**Annotated leaf metabolites of yarrow (Achillea millefolium)**

Leaves of yarrow, a medicinal Asteraceae herb, were dried and extracted with aqueous ethanol. Lipophilic material was removed with hexane, and the extract was profiled by liquid chromatography with high-resolution mass spectrometry. The extract was part of a screen of Asteraceae species for inhibitors of dihydroorotate dehydrogenase from the parasite Leishmania major. This enzyme carries out the fourth step of de novo pyrimidine synthesis.

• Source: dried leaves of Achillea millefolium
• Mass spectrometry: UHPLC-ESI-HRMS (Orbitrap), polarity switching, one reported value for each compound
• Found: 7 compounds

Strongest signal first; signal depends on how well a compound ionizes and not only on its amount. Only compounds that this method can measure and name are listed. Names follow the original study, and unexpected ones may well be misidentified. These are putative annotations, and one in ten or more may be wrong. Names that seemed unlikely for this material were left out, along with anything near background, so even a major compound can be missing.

• Quinic acid
• 1,5-Dicaffeoylquinic acid
• Cryptochlorogenic acid
• 3,5-Dicaffeoylquinic acid
• 4,5-Dicaffeoylquinic acid
• Apigenin 7-glucoside
• Quercetin 3-O-arabinosyl-rhamnoside

Quinic acid and several caffeoylquinic acid esters dominate the list, including both mono- and dicaffeoyl isomers. These are typical of Asteraceae leaves. Flavonoid glycosides such as apigenin 7-glucoside are detected at much lower signal.